## LPE P-18:1

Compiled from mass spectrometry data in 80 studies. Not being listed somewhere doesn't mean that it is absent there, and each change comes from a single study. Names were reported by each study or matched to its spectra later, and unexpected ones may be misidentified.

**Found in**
- blood serum (Mus musculus)	13 studies
- blood plasma (Homo sapiens)	9 studies
- liver (Mus musculus)	5 studies
- blood serum (Rattus norvegicus)	4 studies
- hippocampus (Mus musculus)	2 studies
- blood plasma (Bos taurus)	1 study
- whole organism (Caenorhabditis elegans)	1 study
- antler tip mesenchyme (Cervus nippon)	1 study
- cecal contents (Gallus gallus)	1 study
- cecum (Gallus gallus)	1 study
- colorectal tumor (Homo sapiens)	1 study
- skeletal muscle (Homo sapiens)	1 study
- heart left ventricle (Homo sapiens)	1 study
- HK-2 cells (Homo sapiens)	1 study
- A549 cells (Homo sapiens)	1 study
- HEK293 cells (Homo sapiens)	1 study
- AGS cells (Homo sapiens)	1 study
- colon (Homo sapiens)	1 study
- NCI-H460 cells (Homo sapiens)	1 study
- HEC-1-B cells (Homo sapiens)	1 study
- skin fibroblasts (Homo sapiens)	1 study
- gastric cancer cell lines (Homo sapiens)	1 study
- bronchial epithelial lining fluid (Homo sapiens)	1 study
- sputum (Homo sapiens)	1 study
- Ramos cells (Homo sapiens)	1 study
- feces (Homo sapiens)	1 study
- meningioma (Homo sapiens)	1 study
- H9 embryonic stem cells (Homo sapiens)	1 study
- in vitro-differentiated adipocytes (Homo sapiens)	1 study
- cerebral cortex (Mus musculus)	1 study
- tumor-associated macrophages (Mus musculus)	1 study
- gastrocnemius muscle (Mus musculus)	1 study
- heart left ventricle (Mus musculus)	1 study
- hepatocellular carcinoma (Mus musculus)	1 study
- intestinal contents (Mus musculus)	1 study
- frontal lobe (Mus musculus)	1 study
- skin wound (Mus musculus)	1 study
- skin (Mus musculus)	1 study
- KPC cells (Mus musculus)	1 study
- intestine (Mus musculus)	1 study
- heart (Mus musculus)	1 study
- feces (Mus musculus)	1 study
- blood plasma (Mus musculus)	1 study
- gut contents (Mus musculus)	1 study
- NIH-3T3 cells (Mus musculus)	1 study
- lens fiber cells (Mus musculus)	1 study
- epididymal white adipose tissue (Mus musculus)	1 study
- skeletal muscle (Mus musculus)	1 study
- visceral white adipose tissue (Mus musculus)	1 study
- embryonic stem cells (Mus musculus)	1 study
- brown adipose tissue (Mus musculus)	1 study
- brain (Mus musculus)	1 study
- liver (Rattus norvegicus)	1 study
- blood plasma (Rattus norvegicus)	1 study
- biceps femoris muscle (Sus scrofa)	1 study
- backfat (Sus scrofa)	1 study
- heart (Sus scrofa)	1 study
- ileum (Sus scrofa)	1 study

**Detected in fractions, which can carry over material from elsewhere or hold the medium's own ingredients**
- gastric cancer organoids, culture medium (Homo sapiens)	1 study

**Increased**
- high-fat diet vs normal chow diet, in serum of Sprague-Dawley rats: 1.8x (n=6)
- 32 weeks vs 4 weeks of age, in brain of C57BL/6J mice: 2.5x (n=8)

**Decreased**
- Newcastle disease virus infection (MOI 3, 24 h) vs mock, in human A549 lung carcinoma cells: 2.1x (n=5)
- acute GvHD onset vs no GvHD, both after allogeneic stem cell transplant, in EDTA blood plasma of adults: 3.5x (n=12)
- transplant recipients at acute GvHD onset vs healthy sibling donors, in EDTA blood plasma of adults: 4x (n=12)
- transplant recipients at acute GVHD onset vs healthy sibling donors, in human EDTA blood plasma from adults in HLA-identical sibling stem cell transplant pairs: 1.5x (n=26)
- myocardial ischemia-reperfusion (infarct border zone) vs sham, in left ventricular myocardium of male C57BL/6J mice: 1.6x (n=8)
- LPS-induced sepsis vs untreated, in intestine of C57BL/6 mice: 6.7x (n=7)
- high-fat diet vs standard diet, NQO1 transgenic, in skeletal muscle of adult male C57BL/6J mice: 1.8x (n=5)